Metabolites detected in mouse BV2 microglial cells by positive-mode HILIC LC-MS

BV2 is an immortalized mouse microglial cell line that serves as a model for the brain's resident immune cells. Cells were either left untreated or exposed to M1, a small-molecule promoter of mitochondrial fusion. After quenching in liquid nitrogen, metabolites were extracted in cold methanol, acetonitrile and water and profiled without a target list. The list gives compounds annotated across both conditions in positive ion mode.

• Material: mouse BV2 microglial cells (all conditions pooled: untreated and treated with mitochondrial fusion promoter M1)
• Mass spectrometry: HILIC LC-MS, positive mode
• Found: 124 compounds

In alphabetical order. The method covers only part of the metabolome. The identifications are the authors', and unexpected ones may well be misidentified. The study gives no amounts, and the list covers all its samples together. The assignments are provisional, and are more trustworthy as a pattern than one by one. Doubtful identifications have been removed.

• Adenosine
• ADMA
• Alanine
• AMP
• Arginine
• Betaine
• CAR 16:0
• CAR 16:0;OH
• CAR 18:0
• CAR 18:1
• CAR 2:0
• CAR 3:0
• CAR 4:0
• CAR 5:0
• Carnitine
• Cer 18:1;O2/16:0
• Cer 18:1;O2/24:1
• Choline
• CMP
• Creatinine
• DG 18:1_18:1
• GABA
• gamma-Glu-Glu
• Gln-Arg
• Glu-Arg
• Glutamic acid
• Glutathione disulfide
• Glycerophosphocholine
• Glycerophosphoethanolamine
• Glycine
• GMP
• Guanine
• Guanosine
• HexCer 18:1;O2/16:0
• HexCer 18:1;O2/24:1
• Hypoxanthine
• IMP
• Inosine
• LPC 14:0
• LPC 16:1
• LPC 18:0
• LPC 18:1
• LPC 18:2
• LPC 20:4
• LPC 22:5
• LPC O-16:0
• LPC O-18:0
• LPC O-18:1
• LPC P-16:0
• LPC P-18:1
• LPE 16:1
• LPE 18:0
• LPE 18:1
• LPE 20:3
• LPE 20:4
• LPE 22:4
• LPE 22:5
• LPE P-16:0
• LPI 18:0
• LPI 18:1
• LPI 20:4
• Lys-Leu
• Lysine
• N1-Acetylspermidine
• N6,N6,N6-Trimethyllysine
• Nicotinamide
• PC 14:0_16:0
• PC 14:0_18:0
• PC 14:0_18:1
• PC 15:0_16:0
• PC 16:0_18:0
• PC 16:0_18:1
• PC 16:0_20:4
• PC 16:0_20:5
• PC 16:0_22:6
• PC 16:0_P-18:1
• PC 16:1_16:1
• PC 18:0_20:4
• PC 18:0_22:6
• PC 18:0_P-18:0
• PC 18:1_18:1
• PC 34:2
• PC 35:2
• PC 38:2
• PC 38:3
• PC 38:5
• PC 40:4
• PC O-16:0/20:4
• PC O-16:0/22:6
• PC O-18:1_20:4
• PC O-18:1_22:6
• PC P-18:0/18:1
• PC P-18:0_22:4
• PC P-32:0
• PC P-34:0
• PE 16:1_18:1
• PE 18:2_18:2
• PE O-18:1_20:4
• PE P-16:0/20:3
• PE P-16:0_20:4
• PE P-18:0/18:1
• PE P-18:1_16:1
• PE P-18:1_22:4
• PG 16:0_18:0
• PG 18:1_18:1
• Phosphocholine
• PI 18:0_20:4
• PI 18:1_18:1
• Pro-Leu
• Pro-Pro
• Riboflavin
• S-Adenosylmethionine
• SM 18:1;O2/18:0
• SM 18:1;O2/18:1
• SM 18:1;O2/20:0
• SM 18:1;O2/22:0
• SM 18:1;O2/24:1
• SM 34:1;O2
• SPB 18:0;O2
• Sphingosine
• TG 18:1_18:1_18:1
• Thiamine
• Threonine
• UMP

Free carnitine and a series of acylcarnitines from acetyl to stearoyl were detected. These are the forms in which fatty acids enter mitochondria for beta-oxidation. Choline phospholipids, lysophospholipids and sphingolipids such as sphingomyelins, ceramides and hexosylceramides make up much of the list, together with amino acids, nucleotides and the methyl donor S-adenosylmethionine.